PE 18:1_22:6

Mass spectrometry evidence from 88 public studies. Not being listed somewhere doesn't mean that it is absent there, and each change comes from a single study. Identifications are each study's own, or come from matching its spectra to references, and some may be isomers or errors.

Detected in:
liver (Mus musculus) [10 studies]
blood serum (Homo sapiens) [5 studies]
heart (Mus musculus) [5 studies]
blood plasma (Homo sapiens) [3 studies]
brain (Mus musculus) [3 studies]
blood serum (Mus musculus) [3 studies]
HCT116 cells (Homo sapiens) [2 studies]
cerebral cortex (Mus musculus) [2 studies]
hippocampus (Mus musculus) [2 studies]
liver (Rattus norvegicus) [2 studies]
kidney marrow (Danio rerio) [1 study]
CEM-T4 cells (Homo sapiens) [1 study]
Jurkat cells (Homo sapiens) [1 study]
MOLT-4 cells (Homo sapiens) [1 study]
ED cells (Homo sapiens) [1 study]
MT-4 cells (Homo sapiens) [1 study]
TL-Om1 cells (Homo sapiens) [1 study]
HCCLM3 cells (Homo sapiens) [1 study]
iPSC-derived brain organoids (Homo sapiens) [1 study]
colorectal tumor (Homo sapiens) [1 study]
breast cancer xenograft (Homo sapiens with Mus musculus) [1 study]
breast cancer xenograft (Homo sapiens with Mus musculus with Gallus gallus) [1 study]
LIM1215 cells (Homo sapiens) [1 study]
diabetic foot ulcer (Homo sapiens with Staphylococcus aureus) [1 study]
NCI-H460 cells (Homo sapiens) [1 study]
HEC-1-B cells (Homo sapiens) [1 study]
N/TERT-1 cells (Homo sapiens) [1 study]
786-O xenograft tumor (Homo sapiens with Mus musculus) [1 study]
cortical organoids (Homo sapiens) [1 study]
SH-SY5Y cells (Homo sapiens) [1 study]
Ramos cells (Homo sapiens) [1 study]
gingiva (Homo sapiens) [1 study]
uterine fluid (Homo sapiens) [1 study]
meningioma (Homo sapiens) [1 study]
HepG2 cells (Homo sapiens) [1 study]
OVCAR-8 cells (Homo sapiens) [1 study]
786-O cells (Homo sapiens) [1 study]
cerebral cortex (Homo sapiens) [1 study]
corpus callosum (Homo sapiens) [1 study]
PANC-1 cells (Homo sapiens) [1 study]
SW1990 cells (Homo sapiens) [1 study]
bone marrow-derived dendritic cells (Mus musculus) [1 study]
gastrocnemius muscle (Mus musculus) [1 study]
lung (Mus musculus) [1 study]
striatum (Mus musculus) [1 study]
EO771 cells (Mus musculus) [1 study]
hematopoietic stem cells (Mus musculus) [1 study]
frontal lobe (Mus musculus) [1 study]
skin wound (Mus musculus) [1 study]
skin (Mus musculus) [1 study]
inguinal white adipose tissue (Mus musculus) [1 study]
tear fluid (Mus musculus) [1 study]
colon (Mus musculus) [1 study]
C2C12 cells (Mus musculus) [1 study]
hepatocytes (Mus musculus) [1 study]
milk (Mus musculus) [1 study]
subcutaneous adipose tissue (Mus musculus) [1 study]
lens (Mus musculus) [1 study]
lens fiber cells (Mus musculus) [1 study]
epididymal white adipose tissue (Mus musculus) [1 study]
skeletal muscle (Mus musculus) [1 study]
visceral white adipose tissue (Mus musculus) [1 study]
CD8-positive T cells (Mus musculus) [1 study]
embryonic stem cells (Mus musculus) [1 study]
kidney (Mus musculus) [1 study]
eye (Mus musculus) [1 study]
megakaryocytes (Mus musculus) [1 study]
macrophages (Mus musculus) [1 study]
retina (Mus musculus) [1 study]
skeletal muscle satellite cells (Ovis aries) [1 study]
left ventricle (Papio anubis) [1 study]
cardiomyocytes (Rattus norvegicus) [1 study]
liver (Sus scrofa) [1 study]

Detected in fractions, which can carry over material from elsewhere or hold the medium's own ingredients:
brain, crude synaptosomal fraction (Rattus norvegicus) [1 study]
brain, synaptosomes (Rattus norvegicus) [1 study]
brain, synaptic junctions (Rattus norvegicus) [1 study]

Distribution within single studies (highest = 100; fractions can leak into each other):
Rattus norvegicus: fractions of brain: crude synaptosomal fraction 100, synaptic junctions 43, synaptosomes 32

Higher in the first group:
transplant recipients without GVHD (day 90) vs healthy sibling donors, in human EDTA blood plasma from adults in HLA-identical sibling stem cell transplant pairs: 1.9× (n=30)
transplant recipients at acute GVHD onset vs healthy sibling donors, in human EDTA blood plasma from adults in HLA-identical sibling stem cell transplant pairs: 2.3× (n=26)
critical vs asymptomatic COVID-19, in serum of adult COVID-19 patients without major comorbidities: 1.7× (n=5)
fatal vs asymptomatic COVID-19, in serum of adult COVID-19 patients without major comorbidities: 3.6× (n=16)
12 h activation vs naive (0 h), in splenic CD8+ T cells from 8-week-old C57BL/6J mice, cultured in vitro: 1.7× (n=3)
24 h activation vs naive (0 h), in splenic CD8+ T cells from 8-week-old C57BL/6J mice, cultured in vitro: 1.6× (n=3)
palmitoleic acid (5 µM, 2 days) vs DMSO, in mouse EO771 breast cancer cells: 1.6× (n=3)
day 7 thrombopoietin culture vs freshly isolated day 0, in megakaryocytes from bone marrow of C57BL/6J mice: 1.8× (n=3)

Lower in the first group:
steroid-induced ONFH stage III/IV vs healthy controls, in blood plasma of adult humans: 4.2× (n=19)
high-fat diet vs standard diet, wild type, in blood serum of adult male C57BL/6J mice: 1.6× (n=4)
high-fat diet vs standard diet, NQO1 transgenic, in blood serum of adult male C57BL/6J mice: 1.6× (n=5)
TOFA (8 h) vs DMSO, in SV40 large T-immortalized mouse embryonic fibroblasts: 1.7× (n=3)
high-fat diet vs standard diet, wild type, in epididymal white adipose tissue of adult male C57BL/6J mice: 1.6× (n=5)
palmitate (0.25 mM, 24 h) vs untreated, in human HepG2 hepatoma cells: 1.8× (n=3)
tetracycline vs saline, in liver of male ICR mice: 1.7× (n=7)
FSG67 vs DMSO vehicle, both 7 days with thrombopoietin, in megakaryocytes from bone marrow of C57BL/6J mice: 2.1× (n=3)
Triacsin C vs DMSO vehicle, both 7 days with thrombopoietin, in megakaryocytes from bone marrow of C57BL/6J mice: 1.8× (n=3)
high-fat diet vs standard diet, wild type, in visceral white adipose tissue of adult male C57BL/6J mice: 2× (n=5)
high-fat diet vs standard diet, NQO1 transgenic, in visceral white adipose tissue of adult male C57BL/6J mice: 2.5× (n=5)

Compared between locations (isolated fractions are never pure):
synaptosomes vs crude synaptosomal fraction (P2), in Rattus norvegicus brain: 2.5× lower (n=8)